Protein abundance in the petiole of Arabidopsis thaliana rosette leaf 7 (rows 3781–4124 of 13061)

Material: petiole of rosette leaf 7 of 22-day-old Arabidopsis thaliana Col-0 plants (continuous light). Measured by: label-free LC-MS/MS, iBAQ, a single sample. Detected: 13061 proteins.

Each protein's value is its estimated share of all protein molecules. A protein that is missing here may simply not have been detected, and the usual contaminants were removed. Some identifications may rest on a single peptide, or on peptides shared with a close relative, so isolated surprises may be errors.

gene,accession,protein name,share (ppm)
NRPB8A,O81097,DNA-directed RNA polymerases II and V subunit 8A,22
At3g05180,Q9MAA1,GDSL esterase/lipase At3g05180,22
At5g55530,AT5G55530,(thale cress) hypothetical protein,22
At4g38930,AT4G38930,Ubiquitin fusion degradation UFD1 family protein,22
At2g44870,AT2G44870,Expressed protein,22
FYPP1,Q9SX52,Phytochrome-associated serine/threonine-protein phosphatase 1,22
TOL3,Q9LPL6,TOM1-like protein 3,22
SEC23E,Q9LUG1,Protein transport protein SEC23 E,21
CHMP1B,Q9SSM4,ESCRT-related protein CHMP1B,21
SRF7,Q9LUL4,Protein STRUBBELIG-RECEPTOR FAMILY 7,21
At5g49980,Q9LTX2,Transport inhibitor response 1-like protein,21
RBX1A,Q940X7,RING-box protein 1a,21
At1g23205,AT1G23205,(thale cress) hypothetical protein,21
At5g10050,AT5G10050,3-oxoacyl-[acyl-carrier-protein] reductase,21
SEC23D,Q9ZQH3,Protein transport protein SEC23 D,21
NPF8.1,Q9M390,Protein NRT1/ PTR FAMILY 8.1,21
RANGAP2,Q9M651,RAN GTPase-activating protein 2,21
WRKY75,Q9FYA2,Probable WRKY transcription factor 75,21
OTU1,Q8LG98,OVARIAN TUMOR DOMAIN-containing deubiquitinating enzyme 1,21
ATJ15,Q9ZSY2,Chaperone protein dnaJ 15,21
At1g50575,AT1G50575,(thale cress) hypothetical protein,21
RH50,Q8GUG7,DEAD-box ATP-dependent RNA helicase 50,21
RABA1A,P28185,Ras-related protein RABA1a,21
RGTA1,Q8VYB7,Geranylgeranyl transferase type-2 subunit alpha 1,21
At1g28670,Q38894,GDSL esterase/lipase At1g28670,21
TAP46,Q8LDQ4,PP2A regulatory subunit TAP46,21
AAK6,Q9FJI1,Adenylate kinase isoenzyme 6 homolog,21
UBC28,Q94F47,Ubiquitin-conjugating enzyme E2 28,21
At3g46220,Q9LX73,E3 UFM1-protein ligase 1 homolog,21
At2g16710,Q8LBM4,"Iron-sulfur assembly protein IscA-like 1, mitochondrial",21
At5g18550,Q6NPN3,Zinc finger CCCH domain-containing protein 58,21
ABC1,Q9SBB2,"Protein ABC transporter 1, mitochondrial",21
BCHC2,F4IG73,BEACH domain-containing protein C2,21
PDCB2,Q9SD84,PLASMODESMATA CALLOSE-BINDING PROTEIN 2,21
At1g27190,O04567,Probable inactive receptor kinase At1g27190,21
At5g06660,AT5G06660,Calcium load-activated calcium channel,21
LIGB,Q949R4,Extradiol ring-cleavage dioxygenase,21
At3g22860,AT3G22860,Eukaryotic translation initiation factor 3 subunit C,21
At1g66070,AT1G66070,Eukaryotic translation initiation factor 3 subunit J,21
At5g17165,F4KFM8,Late embryogenesis abundant protein At5g17165,21
FH10,Q9SRR2,Formin-like protein 10,21
C50,Q8GUN6,Chaperone protein dnaJ 50,21
GAMMACAL2,Q9SMN1,"Gamma carbonic anhydrase-like 2, mitochondrial",21
TOPP8,O82734,Serine/threonine-protein phosphatase PP1 isozyme 8,21
At3g62790,Q9LZI6,NADH dehydrogenase [ubiquinone] iron-sulfur protein 5-B,21
At5g53650,AT5G53650,Transmembrane protein,21
PECT1,Q9ZVI9,Ethanolamine-phosphate cytidylyltransferase,21
At3g05600,AT3G05600,soluble epoxide hydrolase,21
ABH1,Q9SIU2,Nuclear cap-binding protein subunit 1,21
PATROL1,Q8RX56,Protein unc-13 homolog,21
At5g38990,Q9FID9,Probable receptor-like protein kinase At5g38990,21
At3g15810,Q9LVZ8,Protein LURP-one-related 12,21
At3g13845,AT3G13845,(thale cress) hypothetical protein,21
ARC6,Q9FIG9,"Protein ACCUMULATION AND REPLICATION OF CHLOROPLASTS 6, chloroplastic",21
SGPP,Q9ZVJ5,Haloacid dehalogenase-like hydrolase domain-containing protein Sgpp,21
At1g22630,AT1G22630,Uncharacterized protein,21
SUC2,Q39231,Sucrose transport protein SUC2,21
At3g62010,AT3G62010,Metal ion-binding protein,21
SNX2A,Q8L5Z7,Sorting nexin 2A,21
CTPA1,F4KHG6,"Carboxyl-terminal-processing peptidase 1, chloroplastic",21
At3g15610,AT3G15610,Serine-threonine kinase receptor-associated protein,21
HMA1,Q9M3H5,"Probable cadmium/zinc-transporting ATPase HMA1, chloroplastic",21
WDL4,Q9SJ62,Protein WVD2-like 4,21
TDX,Q8VWG7,TPR repeat-containing thioredoxin TDX,21
VAMP727,Q9M376,Vesicle-associated membrane protein 727,21
MSSP1,Q96290,Monosaccharide-sensing protein 1,21
At1g14210,AT1G14210,Uncharacterized protein,21
At3g44190,AT3G44190,FAD/NAD(P)-binding oxidoreductase family protein,21
MRPL11,AT4G35490,,21
At5g47330,AT5G47330,Uncharacterized protein,21
SAE2,Q9SJT1,SUMO-activating enzyme subunit 2,21
UGT76E9,Q9LS21,UDP-glycosyltransferase 76E9,21
AT2G34510,AT2G34510,,21
MAEA,Q9M2V9,Protein MAEA homolog,21
At5g03905,Q8LCY2,"Iron-sulfur assembly protein IscA-like 2, mitochondrial",21
CALS9,Q9SFU6,Callose synthase 9,21
KIN13B,Q940Y8,Kinesin-like protein KIN-13B,21
RPS9M,Q8L6Z4,Small ribosomal subunit protein uS9m,21
ARO2,AT5G66200,,21
BGAL4,Q9SCV8,Beta-galactosidase 4,21
FCLY,P57681,Farnesylcysteine lyase,21
DIR7,Q9LID5,Dirigent protein 7,21
At1g77122,AT1G77122,At1g77122,21
PRS1,Q42581,"Ribose-phosphate pyrophosphokinase 1, chloroplastic",21
At1g13820,AT1G13820,Alpha/beta-Hydrolases superfamily protein,21
AMC1,Q7XJE6,Metacaspase-1,21
WAK1,Q39191,Wall-associated receptor kinase 1,21
At4g39680,AT4G39680,SAP domain-containing protein,21
GAT1,Q9SEU7,"Thioredoxin M3, chloroplastic",21
RH7,Q39189,DEAD-box ATP-dependent RNA helicase 7,21
SH3P3,Q8L7W0,SH3 domain-containing protein 3,21
At2g38870,AT2G38870,Protease inhibitor,21
AT5G42090,AT5G42090,,21
LTPG14,O64865,Non-specific lipid transfer protein GPI-anchored 14,21
At1g03900,Q681Q7,Uncharacterized protein At1g03900,21
GB210,F4KHD8,Nuclear pore complex protein GP210,21
At5g28740,AT5G28740,Uncharacterized protein,21
SR45,Q9SEE9,Serine/arginine-rich splicing factor SR45,21
PFK6,Q9M076,ATP-dependent 6-phosphofructokinase 6,21
At4g22490,AT4G22490,RCc3-like protein,21
NUP93A,O22224,Nuclear pore complex protein NUP93A,20
HISN7,Q6NPM8,"Bifunctional phosphatase IMPL2, chloroplastic",20
ADF4,Q9ZSK3,Actin-depolymerizing factor 4,20
RABE1A,O24466,Ras-related protein RABE1a,20
RABE1D,Q9LZD4,Ras-related protein RABE1d,20
At5g16120,AT5G16120,Serine aminopeptidase S33 domain-containing protein,20
At4g00560,AT4G00560,NAD(P)-binding Rossmann-fold superfamily protein,20
APY1,Q9SQG2,Apyrase 1,20
At1g79640,AT1G79640,Protein kinase superfamily protein,20
At4g16510,AT4G16510,YbaK/aminoacyl-tRNA synthetase-associated domain-containing protein,20
LOX6,Q9CAG3,"Lipoxygenase 6, chloroplastic",20
ACA2,O81108,"Calcium-transporting ATPase 2, plasma membrane-type",20
VIP2,Q84WW3,Inositol hexakisphosphate and diphosphoinositol-pentakisphosphate kinase VIP2,20
CCB3,Q8RWM7,"Protein COFACTOR ASSEMBLY OF COMPLEX C SUBUNIT B CCB3, chloroplastic",20
B3GALT12,Q66GS2,"Probable beta-1,3-galactosyltransferase 12",20
PUX8,F4JPR7,Plant UBX domain-containing protein 8,20
At2g32600,AT2G32600,At2g32600/T26B15.16,20
E1-BETA-2,O64688,"Pyruvate dehydrogenase E1 component subunit beta-3, chloroplastic",20
SS4,Q0WVX5,"Probable starch synthase 4, chloroplastic/amyloplastic",20
At1g22200,AT1G22200,Endoplasmic reticulum vesicle transporter protein,20
KIN14B,Q9FKP4,Kinesin-like protein KIN-14B,20
At2g39795,Q8W487,"Uncharacterized protein At2g39795, mitochondrial",20
At3g11560,AT3G11560,Uncharacterized protein At3g11560,20
BAG4,Q8RX71,BAG family molecular chaperone regulator 4,20
At4g31490,Q9SV20,Coatomer subunit beta-2,20
DCL,Q9C642,"Protein DCL homolog, chloroplastic",20
APX6,Q8GY91,Putative L-ascorbate peroxidase 6,20
ERF1-1,Q39097,Eukaryotic peptide chain release factor subunit 1-1,20
DRP2A,Q9SE83,Dynamin-2A,20
emb2742,AT3G12670,,20
THIM,Q9LIQ4,Hydroxyethylthiazole kinase,20
At3g20100,AT3G20100,Uncharacterized protein,20
TRS130,F4K0C4,Trafficking protein particle complex II-specific subunit 130 homolog,20
PME1,Q43867,Pectinesterase 1,20
CSN2,Q8W207,COP9 signalosome complex subunit 2,20
PAP18,Q9LJU7,Purple acid phosphatase 18,20
PME25,Q94CB1,Probable pectinesterase/pectinesterase inhibitor 25,20
At3g45050,AT3G45050,At3g45050,20
LIF2,Q9ASP6,Heterogeneous nuclear ribonucleoprotein Q,20
ATP6-2,P92547,ATP synthase subunit a-2,20
PLC1,Q39032,Phosphoinositide phospholipase C 1,20
MSRB5,Q9ZS91,Peptide methionine sulfoxide reductase B5,20
At2g47060,O80719,Probable receptor-like protein kinase At2g47060,20
KPHMT1,O82357,"3-methyl-2-oxobutanoate hydroxymethyltransferase 1, mitochondrial",20
At5g18230,AT5G18230,Uncharacterized protein At5g18230,20
At2g32850,AT2G32850,non-specific serine/threonine protein kinase,20
At3g53560,AT3G53560,Uncharacterized protein,20
MGD1,O81770,"Monogalactosyldiacylglycerol synthase 1, chloroplastic",20
AT5G15802,AT5G15802,,20
CIPK26,Q84VQ3,CBL-interacting serine/threonine-protein kinase 26,20
LPCAT1,F4IDU4,Lysophospholipid acyltransferase 1,20
TOM7-1,Q9ASY8,Mitochondrial import receptor subunit TOM7-1,20
At5g27450,P46086,Mevalonate kinase,20
CYP71,Q8W4D0,Peptidyl-prolyl cis-trans isomerase CYP71,20
GLCNAC1PUT2,O64765,UDP-N-acetylglucosamine diphosphorylase 2,20
EGY1,Q949Y5,"Probable zinc metalloprotease EGY1, chloroplastic",20
WCRKC1,Q9FG36,"Thioredoxin-like 3-1, chloroplastic",20
AT4G02120,AT4G02120,,20
UGT89A2,Q9LZD8,UDP-glycosyltransferase 89A2,20
NHD1,Q9LT68,Sodium/proton antiporter 1,20
FER,Q9SCZ4,Receptor-like protein kinase FERONIA,20
ROPGAP7,Q8RWQ4,Rho GTPase-activating protein 7,20
FKBP20-1,Q9M2S7,Peptidyl-prolyl cis-trans isomerase FKBP20-1,20
At2g38770,AT2G38770,Uncharacterized protein At2g38770,20
PME51,Q9LXD9,Probable pectinesterase/pectinesterase inhibitor 51,20
At5g57120,AT5G57120,Srp40 C-terminal domain-containing protein,20
RPI1,Q9C998,Probable ribose-5-phosphate isomerase 1,20
RABA1D,Q9SN35,Ras-related protein RABA1d,20
IPUT1,Q8GWB7,Inositol phosphorylceramide glucuronosyltransferase 1,20
ACT,Q9FNP9,Agmatine coumaroyltransferase,20
SUB1,AT4G08810,,20
At1g07080,AT1G07080,At1g07080/F10K1_15,20
IQD28,Q8GZ87,Protein IQ-DOMAIN 28,20
RABD2A,P28188,Ras-related protein RABD2a,20
NPSN13,Q9LRP1,Novel plant SNARE 13,20
At3g50270,AT3G50270,HXXXD-type acyl-transferase family protein,20
At1g29380,AT1G29380,Carbohydrate-binding X8 domain superfamily protein,20
COG4,Q8L838,Conserved oligomeric Golgi complex subunit 4,20
At3g04650,AT3G04650,AT3g04650/F7O18_13,20
At5g19110,AT5G19110,Eukaryotic aspartyl protease family protein,20
At2g47850,Q84W91,Zinc finger CCCH domain-containing protein 32,20
At5g04440,AT5G04440,(thale cress) hypothetical protein,20
SCPL27,Q9SFB5,Serine carboxypeptidase-like 27,20
ACER,Q94IB9,Alkaline ceramidase,20
CBSCBSPB3,Q9LF97,CBS domain-containing protein CBSCBSPB3,20
At5g59540,Q9LTH7,1-aminocyclopropane-1-carboxylate oxidase homolog 12,20
At4g38040,AT4G38040,AT4G38040 protein,20
COAD,Q9ZPV8,Phosphopantetheine adenylyltransferase,20
SKIP,O80653,SNW/SKI-interacting protein,19
At1g78260,AT1G78260,RNA-binding (RRM/RBD/RNP motifs) family protein,19
PLR1,Q56Y42,"Pyridoxal reductase, chloroplastic",19
BON2,Q5S1W2,Protein BONZAI 2,19
MNS3,Q93Y37,"Mannosyl-oligosaccharide 1,2-alpha-mannosidase MNS3",19
AT5G42000,AT5G42000,,19
At1g75460,AT1G75460,ATP-dependent protease La (LON) domain protein,19
At4g34730,O65693,"Probable ribosome-binding factor A, chloroplastic",19
At3g51890,F4J5M9,Clathrin light chain 3,19
At3g50560,AT3G50560,AT3g50560/T20E23_160,19
At3g09860,AT3G09860,Uncharacterized protein,19
AT5G16280,AT5G16280,,19
VPS39,Q8L5Y0,Vacuolar sorting protein 39,19
BAM1,Q9LIR6,"Beta-amylase 1, chloroplastic",19
At3g57990,AT3G57990,Uncharacterized protein,19
RAD52-1,Q9FVV7,"DNA repair RAD52-like protein 1, mitochondrial",19
At4g38550,AT4G38550,Phospholipase-like protein (PEARLI 4) family protein,19
HIPP25,O49613,Heavy metal-associated isoprenylated plant protein 25,19
URGT1,Q9SRE4,UDP-rhamnose/UDP-galactose transporter 1,19
At1g16860,Q9FZ45,Uncharacterized membrane protein At1g16860,19
RPL21M,Q8L9A0,Large ribosomal subunit protein bL21m,19
At3g52610,AT3G52610,GATA zinc finger protein,19
At5g57700,AT5G57700,Sialidase domain-containing protein,19
XTH28,Q38909,Probable xyloglucan endotransglucosylase/hydrolase protein 28,19
At5g23250,Q8LAD2,"Succinate--CoA ligase [ADP-forming] subunit alpha-2, mitochondrial",19
GALAK,Q8VYG2,Galacturonokinase,19
At5g58110,AT5G58110,AT5g58110/k21l19_90,19
HXK3,Q9LPS1,Hexokinase-3,19
At4g27740,Q2V3E2,Protein yippee-like At4g27740,19
SIA1,Q8VZJ0,Sialyltransferase-like protein 1,19
At1g16790,AT1G16790,At1g16790,19
EXL4,Q9FY71,Protein EXORDIUM-like 4,19
TFCE,Q8GRL7,Tubulin-folding cofactor E,19
DGK3,Q8VZG1,Diacylglycerol kinase 3,19
At5g42770,AT5G42770,(thale cress) hypothetical protein,19
At3g06770,AT3G06770,Pectin lyase-like superfamily protein,19
At4g32285,Q8S9J8,Probable clathrin assembly protein At4g32285,19
CYS3,Q41906,Cysteine proteinase inhibitor 3,19
At3g63000,Q9LYC2,NPL4-like protein 1,19
PEX11B,Q9STY0,Peroxisomal membrane protein 11B,19
At4g15770,AT4G15770,At4g15770,19
FATA,Q42561,"Oleoyl-acyl carrier protein thioesterase 1, chloroplastic",19
PFD1,Q94AF7,Prefoldin subunit 1,19
AT2G40316,AT2G40316,,19
CHUP1,Q9LI74,"Protein CHUP1, chloroplastic",19
MHK,P43294,Serine/threonine-protein kinase MHK,19
At2g18510,AT2G18510,Splicing factor 3B subunit 4,19
At1g14710,AT1G14710,(thale cress) hypothetical protein,19
At5g11280,AT5G11280,(thale cress) hypothetical protein,19
LCAT3,Q93V61,Phospholipase A(1) LCAT3,19
HTD1,Q9ZUN8,Protein HEAT STRESS TOLERANT DWD 1,19
BZIP63,B9DGI8,Basic leucine zipper 63,19
TMN4,Q9FHT4,Transmembrane 9 superfamily member 4,19
At1g77550,AT1G77550,At1g77550,19
MSI2,O22468,WD-40 repeat-containing protein MSI2,19
AP5M,Q8W0Z6,AP-5 complex subunit mu,19
At2g23820,AT2G23820,5'-deoxynucleotidase,19
At3g08780,AT3G08780,AT3g08780/F17O14_25,19
RABG3D,Q9C820,Ras-related protein RABG3d,19
PPA4,Q9LFF9,Soluble inorganic pyrophosphatase 4,19
EXO70A1,Q9LZD3,Exocyst complex component EXO70A1,19
EMB1187,O81024,Probable ethanolamine kinase,19
RZ1C,Q8RWN5,Glycine-rich RNA-binding protein RZ1C,19
RPN1B,Q6XJG8,26S proteasome non-ATPase regulatory subunit 2 homolog B,19
At2g41950,AT2G41950,At2g41950/T6D20.26,19
AIG2LD,A8MRP2,AIG2-like protein D,19
TUBB8,P29516,Tubulin beta-8 chain,19
VTI11,Q9SEL6,Vesicle transport v-SNARE 11,19
At3g07640,AT3G07640,(thale cress) hypothetical protein,19
TFIIB1,P48512,Transcription initiation factor IIB-1,19
HSBP,Q8GW48,Heat shock factor-binding protein,19
At5g53070,AT5G53070,Large ribosomal subunit protein bL9c,19
SFP1,Q94CI7,Sugar transporter ERD6-like 17,19
At1g29850,AT1G29850,Uncharacterized protein,19
ISE2,B9DFG3,DExH-box ATP-dependent RNA helicase DExH15 chloroplastic,19
At3g23620,Q9LUG5,Ribosome production factor 2 homolog,19
IMPDH,P47996,Inosine-5'-monophosphate dehydrogenase 1,19
RABA5A,Q9FGK5,Ras-related protein RABA5a,19
At1g17620,AT1G17620,(thale cress) hypothetical protein,19
At1g66250,Q9C7U5,"Glucan endo-1,3-beta-glucosidase 2",19
At5g04710,AT5G04710,aspartyl aminopeptidase,19
At4g37310,AT4G37310,Cytochrome P450 like protein,19
CBSCBSPB4,AT5G50640,,19
At1g23100,AT1G23100,Protein groES,19
MBF1B,Q9LXT3,Multiprotein-bridging factor 1b,19
At1g75790,AT1G75790,Sks18,19
AT1G65540,AT1G65540,,19
At1g02080,AT1G02080,Uncharacterized protein At1g02080,19
At4g28480,AT4G28480,DNAJ heat shock family protein,19
At3g24530,AT3G24530,AAA-type ATPase family protein / ankyrin repeat family protein,19
At5g48380,Q9ASS4,Probably inactive leucine-rich repeat receptor-like protein kinase At5g48380,19
VPS51,Q0WQ75,Vacuolar protein sorting-associated protein 51 homolog,19
FLA18,Q93W32,Fasciclin-like arabinogalactan protein 18,19
AOC3,Q9LS01,"Allene oxide cyclase 3, chloroplastic",19
PER17,Q9SJZ2,Peroxidase 17,19
At4g09520,AT4G09520,Uncharacterized protein AT4g09520,18
At1g05270,AT1G05270,(thale cress) hypothetical protein,18
At1g03400,Q94A78,1-aminocyclopropane-1-carboxylate oxidase homolog 4,18
CRK10,Q8GYA4,Cysteine-rich receptor-like protein kinase 10,18
At3g05520,O82631,F-actin-capping protein subunit alpha,18
At2g02570,AT2G02570,Nucleic acid binding/RNA binding protein,18
CLASP,Q8RWY6,CLIP-associated protein,18
OTU5,Q9LYC7,OVARIAN TUMOR DOMAIN-containing deubiquitinating enzyme 5,18
PUX1,Q9LK22,Plant UBX domain-containing protein 1,18
SCAMP4,Q9C6X2,Secretory carrier-associated membrane protein 4,18
At1g66530,Q9C713,"Arginine--tRNA ligase, cytoplasmic",18
COG0212,Q9SRE0,5-formyltetrahydrofolate cyclo-ligase-like protein COG0212,18
At4g17370,AT4G17370,Oxidoreductase family protein,18
PRP31,Q8RXN6,U4/U6 small nuclear ribonucleoprotein Prp31 homolog,18
BSK2,Q9LS26,Serine/threonine-protein kinase BSK2,18
At5g38640,AT5G38640,Translation initiation factor eIF2B subunit delta,18
At1g09920,AT1G09920,TRAF-type domain-containing protein,18
AT4G30720,AT4G30720,,18
A3G2XYLT,Q9LVW3,Anthocyanidin 3-O-glucoside 2'''-O-xylosyltransferase,18
BBD1,Q9FWS6,Bifunctional nuclease 1,18
At1g20970,AT1G20970,Calponin-like domain protein,18
At4g22285,AT4G22285,Ubiquitin C-terminal hydrolases superfamily protein,18
At1g33470,AT1G33470,RNA-binding (RRM/RBD/RNP motifs) family protein,18
At1g43860,AT1G43860,At1g43860,18
At4g15520,AT4G15520,tRNA/rRNA methyltransferase SpoU type domain-containing protein,18
At1g14310,AT1G14310,F14L17.7 protein,18
RPS17C,Q9SQZ1,Small ribosomal subunit protein eS17x,18
At4g36530,AT4G36530,AT4G36530 protein,18
At1g18720,AT1G18720,At1g18720/F6A14_17,18
VPS52,Q94KD3,Vacuolar protein sorting-associated protein 52 A,18
At5g23400,AT5G23400,(thale cress) hypothetical protein,18
CYP71B26,Q9LTL0,Cytochrome P450 71B26,18
CEP3,Q9STL5,KDEL-tailed cysteine endopeptidase CEP3,18
AT5G66860,AT5G66860,,18
MTV1,Q9C5H4,Protein MODIFIED TRANSPORT TO THE VACUOLE 1,18
DPMS1,Q9LM93,Dolichol-phosphate mannosyltransferase subunit 1,18
At4g31080,AT4G31080,Lunapark zinc ribbon domain-containing protein,18
MSRA5,Q9SL43,Peptide methionine sulfoxide reductase A5,18
At4g03150,AT4G03150,Uncharacterized protein,18
FOLD1,A2RVV7,"Bifunctional protein FolD 1, mitochondrial",18
U1A,Q39244,U1 small nuclear ribonucleoprotein A,18
LIP5,Q9SZ15,Protein HOMOLOG OF MAMMALIAN LYST-INTERACTING PROTEIN 5,18
At1g19960,AT1G19960,T20H2.25 protein,18
SS3,F4IAG2,"Starch synthase 3, chloroplastic/amyloplastic",18
UGT86A2,Q9ZUV0,UDP-glycosyltransferase 86A2,18
At3g55430,AT3G55430,"glucan endo-1,3-beta-D-glucosidase",18
PEP,Q9SZH4,RNA-binding KH domain-containing protein PEPPER,18
NUA,A4GSN8,Nuclear-pore anchor,18
CM2,Q9S7H4,Chorismate mutase 2,18
AHL,Q38945,"3',5'-bisphosphate nucleotidase AHL",18
At4g31810,Q8RXN4,Small ribosomal subunit protein mS47,18
At2g22400,AT2G22400,Uncharacterized protein At2g22400,18
At1g29980,AT1G29980,Uncharacterized protein T1P2.9,18
AT5G59840,AT5G59840,,18
MOS11,Q9LZ08,Protein MODIFIER OF SNC1 11,18
PTAC2,Q9S7Q2,"Pentatricopeptide repeat-containing protein At1g74850, chloroplastic",18
NIFU2,Q93W20,"NifU-like protein 2, chloroplastic",18
At5g62290,Q9LVA7,Chloride conductance regulatory protein ICln,18
PIRL4,Q9SVW8,Plant intracellular Ras-group-related LRR protein 4,18
UXS4,Q8S8T4,UDP-glucuronic acid decarboxylase 4,18
GC6,B0F9L4,Golgin candidate 6,18